# Metabolites of human U87 and U251 glioma cells, reversed-phase positive-ion LC-MS

U87 and U251 human glioblastoma cells were grown in DMEM with fetal bovine serum, and part of the cultures were treated with deferoxamine, an iron chelator used experimentally to induce iron deprivation and hypoxia-like signalling. Metabolites were extracted in cold 80% methanol and measured by untargeted reversed-phase LC-MS in positive mode. The list combines treated and untreated cells from both lines.

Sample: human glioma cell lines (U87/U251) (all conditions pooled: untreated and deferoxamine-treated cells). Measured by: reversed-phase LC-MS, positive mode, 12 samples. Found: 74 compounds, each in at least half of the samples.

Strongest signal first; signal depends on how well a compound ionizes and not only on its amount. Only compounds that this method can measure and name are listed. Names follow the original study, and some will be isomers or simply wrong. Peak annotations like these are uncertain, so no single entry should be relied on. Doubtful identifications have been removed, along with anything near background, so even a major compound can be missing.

• Glutathione
• Phenylalanine
• Isoleucine
• Leucine
• Tyrosine
• Pantothenic acid
• Valine
• Pyroglutamic acid
• Tryptophan
• Glutamic acid
• NAD+
• Creatine
• Methionine
• Spermidine
• Glycerophosphocholine
• CAR 3:0
• Pyridoxine
• Phosphocholine
• Phosphocreatine
• LPC 16:0
• Choline
• CAR 2:0
• LPC 18:1
• Nicotinamide
• CAR 5:0
• AMP
• 1-Methylnicotinamide
• LPE 18:1
• Adenosine
• Glutathione disulfide
• Carnitine
• 2-Aminoadipic acid
• LPE 18:0
• Threonine
• Inosine
• S-Adenosylhomocysteine
• 7-Dehydrocholesterol
• LPC 16:1
• LPC P-16:0
• LPC O-16:0
• gamma-Glu-Cys
• Folic acid
• Guanosine
• 3-Hydroxyisovalerylcarnitine
• LPC O-18:1
• N-Acetylaspartic acid
• Pyridoxal
• CAR 4:0;OH
• Ophthalmic acid
• Taurine
• Sphinganine
• Citric acid
• CMP
• Glycerol 1-phosphate
• CMP-N-acetylneuraminic acid
• N-Acetylglutamic acid
• Serine
• LPE 22:6
• Kynurenine
• CAR 6:0
• CDP-ethanolamine
• Xanthine
• LPE 16:1
• Cytidine
• Uridine
• CDP-choline
• Cysteine-glutathione disulfide
• Carbamoylaspartic acid
• 4'-Phosphopantothenic acid
• Ala-Pro
• CAR 8:0
• Ala-Leu
• NMN
• S-Lactoylglutathione

Glutathione is the leading signal. Aromatic and branched-chain amino acids (phenylalanine, leucine, isoleucine, tyrosine, valine, tryptophan) are among the next strongest signals, and tryptophan's product kynurenine is detected lower down. Choline metabolites (phosphocholine, glycerophosphocholine, CDP-choline), NAD+ and nicotinamide, and short-chain acylcarnitines are also present.